## Metabolites of dog blood serum (negative-ion LC-MS/MS), unsupplemented controls

Serum was taken from domestic dogs that received no folic acid supplement, as the control group of a study on the systemic and reproductive effects of dietary folic acid. Folic acid is the synthetic form of folate, a vitamin that supplies one-carbon units for nucleotide synthesis and methylation. The serum was profiled by untargeted reversed-phase liquid chromatography–tandem mass spectrometry in negative ion mode.

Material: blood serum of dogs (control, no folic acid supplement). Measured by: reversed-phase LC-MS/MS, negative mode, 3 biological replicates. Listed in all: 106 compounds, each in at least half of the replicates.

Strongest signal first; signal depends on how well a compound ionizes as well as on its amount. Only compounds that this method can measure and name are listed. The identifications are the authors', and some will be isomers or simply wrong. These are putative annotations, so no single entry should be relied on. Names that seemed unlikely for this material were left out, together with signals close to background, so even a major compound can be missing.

| rank | metabolite |
| --- | --- |
| 1 | Lactic acid |
| 2 | 3-Methyl-2-oxovaleric acid |
| 3 | Taurine |
| 4 | Glutamine |
| 5 | Indoxyl sulfate |
| 6 | Allantoin |
| 7 | Hypoxanthine |
| 8 | N-Acetylglutamine |
| 9 | Glucose |
| 10 | 3-Methyl-2-oxobutanoic acid |
| 11 | Pyroglutamic acid |
| 12 | Xanthine |
| 13 | PC 38:4 |
| 14 | Tryptophan |
| 15 | Uracil |
| 16 | 12-HETE |
| 17 | PI 38:4 |
| 18 | Phenylalanine |
| 19 | Kynurenic acid |
| 20 | N-Acetyltryptophan |
| 21 | Uric acid |
| 22 | Phenylacetylglycine |
| 23 | Taurocholic acid |
| 24 | Threonic acid |
| 25 | Indolelactic acid |
| 26 | FA 18:3 |
| 27 | Lauric acid |
| 28 | PC 36:4 |
| 29 | Succinic acid |
| 30 | N-Acetylleucine |
| 31 | Uridine |
| 32 | Threonine |
| 33 | N-Acetylphenylalanine |
| 34 | 12,13-EpOME |
| 35 | Fructose |
| 36 | 3-Methoxy-4-hydroxyphenylglycol sulfate |
| 37 | PC 34:2 |
| 38 | Heptadecanoic acid |
| 39 | Sorbitol |
| 40 | Pseudouridine |
| 41 | PC 38:5 |
| 42 | 3-Ureidopropionic acid |
| 43 | N-Acetylmethionine |
| 44 | Malic acid |
| 45 | N-Acetylasparagine |
| 46 | Indole-3-propionic acid |
| 47 | Taurochenodeoxycholic acid |
| 48 | 2-Hydroxybutyric acid |
| 49 | 1,5-Anhydroglucitol |
| 50 | PI 38:5 |
| 51 | PI 36:2 |
| 52 | Inosine |
| 53 | PI 36:4 |
| 54 | PE 18:0_20:4 |
| 55 | Pyruvic acid |
| 56 | 2-Oxoglutaric acid |
| 57 | Ribose |
| 58 | Phytanic acid |
| 59 | LPE 18:1 |
| 60 | Hydroxyphenyllactic acid |
| 61 | Phenylacetylglutamine |
| 62 | Tetradecanedioic acid |
| 63 | PC 40:5 |
| 64 | Isovaleric acid |
| 65 | LPE 18:2 |
| 66 | Serine |
| 67 | Gluconic acid |
| 68 | Glutamic acid |
| 69 | PI 34:2 |
| 70 | 3-Hydroxy-3-methylglutaric acid |
| 71 | Capric acid |
| 72 | Glyceric acid |
| 73 | Pentadecanoic acid |
| 74 | Pantothenic acid |
| 75 | N2-Acetyllysine |
| 76 | Myristoleic acid |
| 77 | FA 20:2 |
| 78 | N-Acetylserine |
| 79 | Suberic acid |
| 80 | 2-Hydroxyglutaric acid |
| 81 | Deoxycholic acid |
| 82 | PE 36:2 |
| 83 | Hydroxyproline |
| 84 | Glucuronic acid |
| 85 | Citric acid |
| 86 | Asparagine |
| 87 | Caprylic acid |
| 88 | FA 22:4 |
| 89 | Cholic acid |
| 90 | PI 40:5 |
| 91 | PE 16:0_20:4 |
| 92 | LPI 18:0 |
| 93 | Indole-3-acetic acid |
| 94 | Proline |
| 95 | PE P-16:0/20:4 |
| 96 | Sebacic acid |
| 97 | EPA |
| 98 | Arginine |
| 99 | 2-Oxoadipic acid |
| 100 | Lysine |
| 101 | 2-Aminobutyric acid |
| 102 | Imidazoleacetic acid |
| 103 | N-Acetylaspartic acid |
| 104 | PE 34:2 |
| 105 | LPC 16:0 |
| 106 | Hypotaurine |

Lactic acid heads the list, followed by the branched-chain keto acid 3-methyl-2-oxovaleric acid, taurine, glutamine and indoxyl sulfate. The bile acids are mainly taurine conjugates, such as taurocholic and taurochenodeoxycholic acid, in keeping with dogs conjugating bile acids mostly with taurine. Several gut-microbial products, including indoxyl sulfate, indole-3-propionic acid and phenylacetylglycine, are also detected.